## Root metabolites of Zhaodong alfalfa (Medicago sativa) in the field: October (5 °C soil) versus September (20 °C soil)

Roots of the cultivar Zhaodong were sampled from a saline-alkali field in October, with the soil at 5 °C, and compared with roots taken in September at 20 °C. Zhaodong is a fall-dormant, winter-hardy cultivar that tolerates saline-alkali soil. Fall dormancy means the plant slows shoot growth in autumn and prepares its roots for winter. Metabolites were measured by untargeted HILIC LC-MS in negative ion mode.

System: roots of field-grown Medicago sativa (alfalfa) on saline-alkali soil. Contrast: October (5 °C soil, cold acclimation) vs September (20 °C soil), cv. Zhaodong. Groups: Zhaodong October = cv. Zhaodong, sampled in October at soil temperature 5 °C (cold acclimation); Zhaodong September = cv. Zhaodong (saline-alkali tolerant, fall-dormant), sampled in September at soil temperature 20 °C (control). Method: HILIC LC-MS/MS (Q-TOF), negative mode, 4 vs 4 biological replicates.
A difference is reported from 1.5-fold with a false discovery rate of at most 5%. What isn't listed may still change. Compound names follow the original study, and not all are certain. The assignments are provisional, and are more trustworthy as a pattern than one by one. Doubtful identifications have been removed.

Of 95 compounds tested, 17 were higher and 15 lower in “Zhaodong October” than in “Zhaodong September”.

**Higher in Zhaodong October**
Stachyose: 71x, 4/4 agree, q=2e-10; Isoliquiritigenin: 11x, 4/4 agree, q=0.002; MGMG 18:2: 5.8x, 4/4 agree, q=3e-06; Isoliquiritin: 4.3x, 4/4 agree, q=3e-06; Indole-3-acetic acid: 4x, 4/4 agree, q=1e-05; Formononetin: 3.7x, 4/4 agree, q=0.0001; PI 36:5: 3.7x, 4/4 agree, q=0.002; Apigenin: 3.6x, 4/4 agree, q=0.0001; Protocatechuic acid: 3.6x, 4/4 agree, q=3e-06; 7,4'-Dihydroxyflavone: 3x, 4/4 agree, q=6e-05.
Medicagenic acid malonylhexoside: 2.2x, 4/4 agree, q=5e-05; Malonic acid: 2.1x, 4/4 agree, q=0.002; Azelaic acid: 1.9x, 4/4 agree, q=0.0002; Ononin: 1.8x, 4/4 agree, q=0.002; Gluconic acid: 1.7x, 4/4 agree, q=0.008; Liquiritigenin: 1.7x, 4/4 agree, q=0.0005; MGMG 18:3: 1.6x, 4/4 agree, q=0.002.

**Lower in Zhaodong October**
Glutamic acid: 5x, 4/4 agree, q=2e-06; 9-HODE: 4.3x, 4/4 agree, q=1e-05; Glutamine: 4.3x, 4/4 agree, q=3e-06; Pantothenic acid: 3.5x, 4/4 agree, q=5e-05; Malic acid: 2.7x, 4/4 agree, q=0.0008; 13-HOTrE: 2.3x, 4/4 agree, q=6e-05; Medicagenic acid glucuronide: 2.2x, 4/4 agree, q=3e-05; 12,13-DiHOME: 2x, 4/4 agree, q=0.01; Abscisic acid: 2x, 4/4 agree, q=0.0001; 9-HOTrE: 1.9x, 4/4 agree, q=3e-05; Jasmonic acid: 1.9x, 4/4 agree, q=0.003; Ile-Ile: 1.8x, 4/4 agree, q=0.0001; 9,10-DiHOME: 1.7x, 4/4 agree, q=0.0002; Threonic acid: 1.7x, 4/4 agree, q=0.0003; LPC 18:1: 1.6x, 4/4 agree, q=0.0006.

Stachyose, a raffinose-family oligosaccharide linked to cold acclimation, rises strongly. Several isoflavonoid-pathway compounds rise with it: isoliquiritigenin, isoliquiritin, formononetin, ononin, liquiritigenin and 7,4'-dihydroxyflavone. Glutamate and glutamine fall. The two dates differ in day length and developmental stage as well as in temperature.